# Cer 18:1;O2/17:0

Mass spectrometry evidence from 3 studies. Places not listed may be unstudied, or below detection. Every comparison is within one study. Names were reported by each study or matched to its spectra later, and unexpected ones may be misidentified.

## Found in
* HEK293T cells (Homo sapiens)	1 study
* saliva (Homo sapiens)	1 study
* urine (Homo sapiens)	1 study
* feces (Mus musculus)	1 study